## Metabolites in intestinal contents of largemouth bass on a control diet (negative-mode LC-MS)

Largemouth bass (Micropterus salmoides) were raised on a standard control feed, and the contents of their intestines were profiled by untargeted reverse-phase LC-MS in negative ion mode. Each replicate is a pool of intestinal contents from several randomly chosen fish. Gut contents mix undigested feed, host secretions such as bile and mucus, and products of the intestinal microbiota.

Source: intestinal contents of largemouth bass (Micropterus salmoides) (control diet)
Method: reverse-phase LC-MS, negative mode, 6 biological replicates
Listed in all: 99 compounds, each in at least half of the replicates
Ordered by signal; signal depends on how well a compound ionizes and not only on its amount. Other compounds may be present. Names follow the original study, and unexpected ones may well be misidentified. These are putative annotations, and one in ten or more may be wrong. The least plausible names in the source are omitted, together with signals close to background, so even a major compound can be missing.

Citric acid; Gluconic acid; Azelaic acid; Gly-Leu; LPE 18:2; Guanosine; Lactic acid; Asn-Leu; Ser-Leu; Stachyose; Ala-Leu; Uridine.
FA 18:1;O; Leu-Val; Pro-Hyp; LPE 20:4; LPC 18:2; Xanthine; Phe-Leu; 9,10-DiHOME; Ala-Ile; Glutamine; Gly-Met; Val-Gly.
Raffinose; Uric acid; Gly-Tyr; Malonic acid; N-Acetylmethionine; Ala-Val; Leu-Pro; Phenyllactic acid; Glu-Ala; N-Acetylglutamic acid; Leu-Ala; LPG 18:1.
N-Acetyltryptophan; Met-Leu; Thymidine; gamma-Glu-Glu; Aspartic acid; Tyr-Ile; Tyr-Pro; Leu-Tyr; LPG 16:0; EPA; Histidine; 4-Pyridoxic acid.
N-Acetylornithine; LPE 18:3; N-Acetylthreonine; Asn-Val; FA 22:5; N-Acetylleucine; 2-Hydroxyisocaproic acid; HODE; Ala-Tyr; LPE 14:0; Met-Ala; Lys-Glu.
Glu-Trp; Indolelactic acid; 3-Hydroxyisobutyric acid; Phenol sulfate; Glyceric acid; N-Acetylphenylalanine; gamma-Glu-Gly; Gln-Glu; Arachidonic acid; Glu-Pro; Val-Phe; Pantoic acid.
LPE 16:1; LPE 22:5; 3-Hydroxy-3-methylglutaric acid; Val-Met; LPE 22:4; LPE 20:5; Linolenic acid; 4-Acetamidobutanoic acid; LPC 18:3; Met-Ile; Docosapentaenoic acid; N-Acetylvaline.
LPE 20:2; Gln-Phe; Ser-Trp; LPI 18:2; N-Acetyltyrosine; Tyr-Thr; Val-Tyr; FA 24:6; LPE 20:3; Xanthosine; 2'-Deoxyinosine; Hexadecanedioic acid.
Phosphate; Xanthurenic acid; Orotic acid.

Organic acids (citric, gluconic and azelaic acid) lead the list, followed by many short dipeptides such as Gly-Leu, Asn-Leu and Ser-Leu, which fits ongoing protein digestion in the gut lumen. Stachyose and raffinose are plant oligosaccharides that probably come from plant ingredients in the feed, since fish digest them poorly.